# Plasma triacylglycerol species across healthy controls, insulin receptoropathy and congenital lipodystrophy

Fasting plasma was profiled by direct-infusion lipidomics in three groups of adults. The first is healthy controls. The second is patients with severe insulin resistance from loss-of-function mutations in the insulin receptor pathway. The third is patients with congenital partial (LMNA or PPARG mutations) or generalised lipodystrophy, in which adipose tissue cannot store fat properly. Comparing the two patient groups helps separate lipid changes caused by defective insulin signalling from those caused by adipose tissue failure.

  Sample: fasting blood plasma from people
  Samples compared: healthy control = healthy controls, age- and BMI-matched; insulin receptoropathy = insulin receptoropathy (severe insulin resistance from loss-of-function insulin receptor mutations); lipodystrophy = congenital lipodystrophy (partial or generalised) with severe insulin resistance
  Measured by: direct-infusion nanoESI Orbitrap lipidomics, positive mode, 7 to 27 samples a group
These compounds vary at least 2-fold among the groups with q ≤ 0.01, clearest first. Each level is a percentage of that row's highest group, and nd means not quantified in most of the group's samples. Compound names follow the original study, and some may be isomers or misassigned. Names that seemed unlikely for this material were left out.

| Metabolite | healthy control | insulin receptoropathy | lipodystrophy |
| --- | --- | --- | --- |
| TG 48:0 | 35 | 12 | 100 |
| TG 46:1 | 35 | 11 | 100 |
| TG 46:0 | 20 | 21 | 100 |
| TG 48:3 | 72 | 15 | 100 |
| TG 46:2 | 32 | 24 | 100 |
| TG 48:1 | 53 | 42 | 100 |

Every species listed has a short total chain (46–48 carbons) and few double bonds, and all of them peak in lipodystrophy. Such palmitate- and myristate-rich triacylglycerols are typical products of de novo lipogenesis. In insulin receptoropathy these species are no higher than in controls, apart from TG 46:0, where the two groups are similar.